== PE O-18:1_22:4 ==

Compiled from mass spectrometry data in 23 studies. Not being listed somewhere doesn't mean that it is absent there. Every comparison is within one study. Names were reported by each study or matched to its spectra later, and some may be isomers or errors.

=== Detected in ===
blood serum (Homo sapiens)	2 studies
ovary (Canis lupus familiaris)	1 study
HCT116 cells (Homo sapiens)	1 study
colorectal tumor (Homo sapiens)	1 study
breast cancer xenograft (Homo sapiens with Mus musculus)	1 study
breast cancer xenograft (Homo sapiens with Mus musculus with Gallus gallus)	1 study
LIM1215 cells (Homo sapiens)	1 study
786-O xenograft tumor (Homo sapiens with Mus musculus)	1 study
OVCAR-8 cells (Homo sapiens)	1 study
786-O cells (Homo sapiens)	1 study
corpus callosum (Homo sapiens)	1 study
cancer-associated adipocytes (Mus musculus)	1 study
heart (Mus musculus)	1 study
bone marrow-derived osteoclasts (Mus musculus)	1 study
skin wound (Mus musculus)	1 study
blood serum (Mus musculus)	1 study
inguinal white adipose tissue (Mus musculus)	1 study
colon (Mus musculus)	1 study
kidney (Mus musculus)	1 study
brain (Mus musculus)	1 study
skeletal muscle satellite cells (Ovis aries)	1 study
liver (Sus scrofa)	1 study

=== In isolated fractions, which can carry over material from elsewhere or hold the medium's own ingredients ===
brain, synaptic junctions (Mus musculus)	1 study

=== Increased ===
chick CAM engraftment vs ex vivo slice culture, day 9, in human primary triple-negative breast cancer patient-derived xenograft tumour tissue: 1.6× (n=3)
ischemia-reperfusion injury (45 days) vs uninjured, young mice, in kidneys of male C57BL/6J mice: 1.9× (n=3)
ischemia-reperfusion injury (45 days) vs uninjured, aged mice, in kidneys of male C57BL/6J mice: 2.6× (n=3)

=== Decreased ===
gefitinib vs untreated, in NSCLC model, in serum of mice: 1.7× (n=8)
Rhein hydrogel vs vehicle, in biofilm-infected diabetic skin wound tissue of C57BL/6J mice: 1.8× (n=3)
Acaca deficiency vs control, day 8 after LCMV infection, in donor T follicular helper cells sorted from spleens of mouse recipients 8 days after LCMV infection: 2.2× (n=4)